== N,N,N-Trimethyl-alanylproline betaine ==

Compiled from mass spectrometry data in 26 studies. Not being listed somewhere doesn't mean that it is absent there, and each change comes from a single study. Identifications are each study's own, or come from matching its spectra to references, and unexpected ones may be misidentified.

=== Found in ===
- blood plasma (Homo sapiens) | 8 studies
- blood serum (Homo sapiens) | 5 studies
- blood serum (Mus musculus) | 4 studies
- urine (Homo sapiens) | 2 studies
- breast milk (Homo sapiens) | 2 studies
- skin (Homo sapiens) | 1 study
- breast tumor (Homo sapiens) | 1 study
- patient-derived xenograft tumor (Homo sapiens with Mus musculus) | 1 study
- feces (Homo sapiens) | 1 study
- pancreas (Homo sapiens) | 1 study
- cecal contents (Mus musculus) | 1 study
- gastrocnemius muscle (Mus musculus) | 1 study
- epididymal white adipose tissue (Mus musculus) | 1 study
- liver (Mus musculus) | 1 study
- visceral white adipose tissue (Mus musculus) | 1 study
- placenta (Mus musculus) | 1 study
- quadriceps muscle (Mus musculus) | 1 study
- feces (Mus musculus) | 1 study
- cecal content (Rattus norvegicus) | 1 study
- blood serum (Rattus norvegicus) | 1 study
- blood serum (Sus scrofa) | 1 study

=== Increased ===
- antibiotic treatment vs untreated [feces of female C57BL/6J mice]: 310x (n=8)